Deoxycholic acid

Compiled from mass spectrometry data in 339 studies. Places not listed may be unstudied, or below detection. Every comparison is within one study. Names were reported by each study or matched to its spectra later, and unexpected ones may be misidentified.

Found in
feces (Mus musculus): 46 studies
blood serum (Mus musculus): 40 studies
feces (Homo sapiens): 33 studies
blood serum (Homo sapiens): 32 studies
blood plasma (Homo sapiens): 28 studies
liver (Mus musculus): 16 studies
cecal contents (Mus musculus): 15 studies
blood plasma (Mus musculus): 10 studies
colon contents (Mus musculus): 10 studies
blood serum (Rattus norvegicus): 9 studies
blood serum (Bos taurus): 6 studies
cecal contents (Gallus gallus): 6 studies
feces (Rattus norvegicus): 6 studies
blood plasma (Rattus norvegicus): 5 studies
cecal contents (Rattus norvegicus): 5 studies
rumen fluid (Bos taurus): 4 studies
intestinal contents (Mus musculus): 4 studies
blood serum (Sus scrofa): 4 studies
blood plasma (Bos taurus): 3 studies
urine (Homo sapiens): 3 studies
colon (Mus musculus): 3 studies
feces (Bos taurus): 2 studies
rectal contents (Bos taurus): 2 studies
blood serum (Capra hircus): 2 studies
synovial fluid (Homo sapiens): 2 studies
gastrocnemius muscle (Mus musculus): 2 studies
quadriceps muscle (Mus musculus): 2 studies
rumen fluid (Ovis aries): 2 studies
liver (Rattus norvegicus): 2 studies
jejunal contents (Sus scrofa): 2 studies
feces (Sus scrofa): 2 studies
feces (Andrias davidianus): 1 study
rumen fluid (Bos grunniens): 1 study
jejunum (Bos grunniens): 1 study
jejunum (Bos grunniens with Escherichia coli): 1 study
jejunum (Bos grunniens with Escherichia coli with Pediococcus pentosaceus): 1 study
jejunal contents (Bos taurus): 1 study
blood serum (Canis lupus familiaris): 1 study
rumen fluid (Capra hircus): 1 study
hindgut (Cyprinus carpio): 1 study
hindgut (Cyprinus carpio with Aeromonas hydrophila): 1 study
blood serum (Felis catus): 1 study
feces (Felis catus): 1 study
blood plasma (Gallus gallus): 1 study
blood plasma (Gallus gallus with Mycoplasma synoviae): 1 study
intestinal contents (Gallus gallus): 1 study
cecum (Gallus gallus): 1 study
feces (Gallus gallus): 1 study
dried blood spot (Homo sapiens): 1 study
left atrial appendage (Homo sapiens): 1 study
platelets (Homo sapiens): 1 study
skin (Homo sapiens): 1 study
patient-derived xenograft tumor (Homo sapiens with Mus musculus): 1 study
breast tumor (Homo sapiens): 1 study
glioblastoma xenograft (Homo sapiens with Mus musculus): 1 study
ascending aorta (Homo sapiens): 1 study
colorectum (Homo sapiens): 1 study
follicular fluid (Homo sapiens): 1 study
pancreas (Homo sapiens): 1 study
feces (Manis javanica with Manis pentadactyla): 1 study
blood serum (Moschus berezovskii): 1 study
cecal contents (Mus musculus with Clostridioides difficile): 1 study
feces (Mus musculus with Romboutsia ilealis): 1 study
feces (Mus musculus with Chlamydia muridarum): 1 study
feces (Mus musculus with Rhizopus microsporus): 1 study
hepatocellular carcinoma (Mus musculus): 1 study
jejunum (Mus musculus): 1 study
feces (Mus musculus with Limosilactobacillus fermentum): 1 study
feces (Mus musculus with Saccharomyces boulardii): 1 study
intestine (Mus musculus): 1 study
lung (Mus musculus): 1 study
colonic contents (Mus musculus): 1 study
gut contents (Mus musculus): 1 study
intestinal contents (Mus musculus with Escherichia coli): 1 study
stomach (Mus musculus): 1 study
skeletal muscle (Mus musculus): 1 study
visceral white adipose tissue (Mus musculus): 1 study
urine (Mus musculus): 1 study
placenta (Mus musculus): 1 study
brain (Mus musculus): 1 study
blood plasma (Oryctolagus cuniculus): 1 study
blood plasma (Ovis aries): 1 study
colonic contents (Ovis aries): 1 study
feces (Ovis aries): 1 study
blood serum (Ovis aries): 1 study
rumen contents (Ovis aries): 1 study
feces (Panthera tigris altaica): 1 study
esophagus (Rattus norvegicus): 1 study
ileal contents (Rattus norvegicus): 1 study
kidney (Rattus norvegicus): 1 study
intestinal contents (Rattus norvegicus): 1 study
feces (Rhinolophus ferrumequinum): 1 study
intestine (Seriola dumerili): 1 study
jejunal contents (Sus scrofa with Limosilactobacillus reuteri): 1 study
blood plasma (Sus scrofa): 1 study
colon contents (Sus scrofa): 1 study
jejunal contents (Sus scrofa with Limosilactobacillus vaginalis): 1 study
compost (microbial community): 1 study

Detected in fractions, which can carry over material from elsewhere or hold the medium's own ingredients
duodenum, mucus (Camelus bactrianus): 1 study
jejunum, mucus (Camelus bactrianus): 1 study
ileum, mucus (Camelus bactrianus): 1 study
proximal colon, mucus (Mus musculus): 1 study
mid colon, mucus (Mus musculus): 1 study

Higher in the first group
ultra-processed diet vs unprocessed diet (2 weeks each, crossover) — fasting blood plasma of adults in an inpatient feeding trial — 1.7-fold (n=20)
Parkinson's disease vs healthy controls — human blood plasma — 4.4-fold (n=20)
high-fat diet vs normal diet, both with LPS — blood serum of LPS-treated mice — 9.9-fold (n=6)
gefitinib vs untreated, in NSCLC model — serum of mice — 4-fold (n=8)
podophyllotoxin (20 mg/kg/day) vs control — serum of Sprague-Dawley rats — 4.8-fold (n=7)
forced-swimming fatigue vs normal control — serum of Sprague-Dawley rats — 2.3-fold (n=3)
calorie restriction (fasted overnight) vs ad libitum feeding (not fasted) — blood serum of 87-week-old female C57BL/6J mice — 3.3-fold (n=8)
calorie restriction in two meals (fasted overnight) vs ad libitum feeding (not fasted) — blood serum of 87-week-old female C57BL/6J mice — 2.3-fold (n=8)
4 h time-restricted feeding (fasted overnight) vs ad libitum feeding (not fasted) — blood serum of 87-week-old female C57BL/6J mice — 1.6-fold (n=7)
prior calorie restriction vs prior chow diet, both followed by 4 weeks of high-fat diet — cecal contents of male C57BL/6J mice — 2.2-fold (n=8)
prior high-fat diet vs prior chow diet, both followed by 4 weeks of high-fat diet — cecal contents of male C57BL/6J mice — 3.3-fold (n=6)
high-fat diet vs normal diet, 3 days — caecal content of male C57BL/6J mice — 5-fold (n=4)
high-fat diet vs normal diet, 56 days — caecal content of male C57BL/6J mice — 2.8-fold (n=7)
bile acid supplementation vs none, both on normal diet for 56 days — caecal content of male C57BL/6J mice — 2.8-fold (n=7)
doxorubicin (5 mg/kg weekly, 5 weeks) vs saline — feces of male C57BL/6 mice — 4.5-fold (n=8)
oral L. vaginalis strain 244 vs PEDV infection alone — jejunal contents of neonatal piglets — 6-fold (n=3)
Malus hupehensis leaf extract (1.68 g/kg, 10 days) vs saline, both with carbon tetrachloride-induced liver injury — liver of male C57BL/6J mice — 1.7-fold (n=7)

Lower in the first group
high-fat high-fructose diet vs basal diet (10 weeks) — blood plasma of male Sprague-Dawley rats — 5.9-fold (n=6)
transplant recipients at acute GVHD onset vs healthy sibling donors — human EDTA blood plasma from adults in HLA-identical sibling stem cell transplant pairs — 2.8-fold (n=26)
gefitinib plus LGG vs gefitinib alone, in NSCLC model — serum of mice — 1.9-fold (n=8)
intratracheal LPS (8 h) vs saline — serum of male C57BL/6 mice — 14-fold (n=5)
chronic kidney disease vs healthy — human serum — 2.5-fold (n=9)
DSS-induced colitis vs healthy control — cecal contents of C57 mice — 2.2-fold (n=8)
DSS-induced colitis vs normal control — cecal contents of female C57BL/6N mice — 2.5-fold (n=6)
antibiotics vs untreated, both on high-fat diet for 56 days — caecal content of male C57BL/6J mice — 190-fold (n=7)
antibiotic cocktail vs none, both with DHA — colonic contents of mice — 130-fold (n=6)
antibiotic cocktail vs none, both with EPA — colonic contents of mice — 280-fold (n=6)
ampicillin vs none, both with DHA — colonic contents of mice — 85-fold (n=6)
ampicillin vs none, both with EPA — colonic contents of mice — 100-fold (n=6)
vancomycin vs none, both with DHA — colonic contents of mice — 63-fold (n=6)
infants vs their mothers, 3 months postpartum — stool of human infants vs stool of postpartum mothers — 3.3-fold (n=41)
cefoperazone in drinking water vs clean water — feces of mice — 38-fold (n=5)
vancomycin vs saline, day 7 — feces of female C57BL/6J mice — 3500-fold (n=5)
levofloxacin vs saline, day 7 — feces of female C57BL/6J mice — 260-fold (n=5)
linezolid vs saline, day 7 — feces of female C57BL/6J mice — 5000-fold (n=5)
non-absorbable antibiotics vs saline, both after total lung irradiation — feces of mice — 4.2-fold (n=6)
DSS-induced colitis vs control — feces of C57BL/6J mice — 2-fold (n=5)
cholestatic jaundice vs healthy — feces of human infants — 13-fold (n=16)
cholestatic jaundice vs impaired hepatic function — feces of human infants — 20-fold (n=25)
after weaning vs before weaning — rectal feces of Hu sheep lambs — 3.3-fold (n=13)
azithromycin exposure vs no antibiotic — feces of male C57BL/6J mice — 3.1-fold (n=10)
ANIT-induced cholestasis vs vehicle control — feces of male Sprague-Dawley rats — 22-fold (n=6)
psoriatic arthritis vs healthy controls — human feces — 2.1-fold (n=27)
rheumatoid arthritis vs healthy controls — human feces — 1.7-fold (n=29)
antibiotic treatment vs untreated — feces of female C57BL/6J mice — 8300-fold (n=8)
LPS-induced inflammation vs control — liver of male C57BL/6 mice — 3.9-fold (n=6)
carbon tetrachloride-induced acute liver injury vs olive oil control — liver of male C57BL/6J mice — 1.8-fold (n=7)
4-day antibiotics vs untreated, mid colon — mucus layer scraped from the mid colon of mice — 13-fold (n=8)
4-day antibiotics vs untreated, proximal colon — mucus layer scraped from the proximal colon of mice — 31-fold (n=8)

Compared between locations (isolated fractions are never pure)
ileal vs duodenal Peyer's patches — Camelus bactrianus mucus — 2.9-fold lower (n=6)